Small molecules in feces of Lulai pigs (Laiwu × Yorkshire), positive-ion HILIC LC-MS

Fresh feces were caught from adult Lulai pigs before touching the ground and profiled by untargeted hydrophilic-interaction LC-MS in positive ion mode. The Lulai breed is a cross of the fatty Chinese Laiwu pig with the lean Yorkshire. These animals lived for about two years on the same diet and under the same conditions as purebred Laiwu pigs, as part of a study linking gut microbes and metabolites to fat deposition.

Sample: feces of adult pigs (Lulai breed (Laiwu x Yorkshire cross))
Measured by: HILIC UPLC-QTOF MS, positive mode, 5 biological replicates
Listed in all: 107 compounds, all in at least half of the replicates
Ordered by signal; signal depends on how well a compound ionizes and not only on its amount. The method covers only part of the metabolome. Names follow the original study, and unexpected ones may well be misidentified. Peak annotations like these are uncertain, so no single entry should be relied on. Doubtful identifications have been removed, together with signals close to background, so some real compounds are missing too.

rank	name	found in
1	Phenylacetylglycine	5/5
2	Phenylalanine	5/5
3	Xanthine	5/5
4	Pipecolic acid	5/5
5	Glycocholic acid	5/5
6	2-Aminoadipic acid	5/5
7	Leucine	5/5
8	Glutamine	5/5
9	4-Pyridoxic acid	5/5
10	N-Acetylaspartic acid	5/5
11	2-Hydroxyisobutyric acid	5/5
12	Allantoin	5/5
13	Linolenic acid	5/5
14	Hypoxanthine	5/5
15	Ala-Ala	5/5
16	Glycitein	5/5
17	Glycolithocholic acid	5/5
18	Stercobilin	5/5
19	3-Methyloxindole	5/5
20	3-Methylindole	5/5
21	4-Hydroxybenzoic acid	5/5
22	Lactic acid	5/5
23	3-Hydroxybutyric acid	5/5
24	N-Acetylleucine	5/5
25	Ketoleucine	5/5
26	N-Acetylserine	5/5
27	Pyridoxine	5/5
28	Pyruvic acid	5/5
29	Azelaic acid	5/5
30	5'-Methylthioadenosine	5/5
31	3-(3-Hydroxyphenyl)propanoic acid	5/5
32	Glycohyodeoxycholic acid	5/5
33	Nicotinamide	5/5
34	Trigonelline	5/5
35	LPE 18:2	5/5
36	4-Hydroxyphenyllactic acid	5/5
37	Leu-Ala	5/5
38	Pentadecanoic acid	5/5
39	Sphinganine	5/5
40	Kynurenic acid	5/5
41	LPE 18:1	5/5
42	Acetylglycine	5/5
43	Isovalerylglycine	5/5
44	N-Acetylglutamic acid	5/5
45	Glutamic acid	5/5
46	Cholesterol	5/5
47	Methionine	5/5
48	Adenine	5/5
49	Galacturonic acid	5/5
50	Cyclo(Leu-Pro)	5/5
51	Bilirubin	5/5
52	2-Piperidone	5/5
53	Valine	5/5
54	Glutaric acid	5/5
55	LPC 16:0	5/5
56	Vaccenic acid	5/5
57	Glycerophosphocholine	5/5
58	3-Methyl-2-oxobutanoic acid	5/5
59	Linoleic acid	5/5
60	Biotin	5/5
61	Inosine	5/5
62	Taurohyodeoxycholic acid	5/5
63	CAR 2:0	5/5
64	Creatine	5/5
65	Pantothenic acid	5/5
66	Betaine	5/5
67	LPC 18:2	5/5
68	Cholic acid	5/5
69	Orotic acid	5/5
70	N6-Acetyllysine	5/5
71	Alanine	5/5
72	Lithocholic acid	5/5
73	Ferulic acid	5/5
74	Pyroglutamic acid	4/5
75	Arabitol	5/5
76	Taurine	5/5
77	Daidzein	5/5
78	Oleamide	5/5
79	Adenosine	5/5
80	Choline	5/5
81	Xanthurenic acid	5/5
82	Hyodeoxycholic acid	5/5
83	LPC 18:1	5/5
84	Myristic acid	5/5
85	5-Aminovaleric acid betaine	5/5
86	Heptadecanoic acid	5/5
87	Chenodeoxycholic acid	5/5
88	2-Hydroxyphenylacetic acid	5/5
89	N-Acetylmethionine	5/5
90	Ursodeoxycholic acid	5/5
91	Sarcosine	4/5
92	Uric acid	5/5
93	Proline	5/5
94	Riboflavin	5/5
95	Urocanic acid	5/5
96	2-Hydroxyisocaproic acid	5/5
97	S-Adenosylhomocysteine	5/5
98	MG 16:0	5/5
99	Carnitine	5/5
100	Citrulline	5/5
101	Uridine	5/5
102	Thiamine	5/5
103	LPE 16:0	5/5
104	Fructose	5/5
105	Urobilinogen	5/5
106	Xylose	5/5
107	Creatinine	5/5

Many prominent compounds come from gut bacteria or the diet. These include the bilirubin breakdown product stercobilin, the tryptophan-derived indoles 3-methylindole (skatole) and 3-methyloxindole, and the soy isoflavone glycitein. Conjugated bile acids, among them glycohyodeoxycholic and taurohyodeoxycholic acids of the hyodeoxycholic series that is typical of pigs, are also well represented.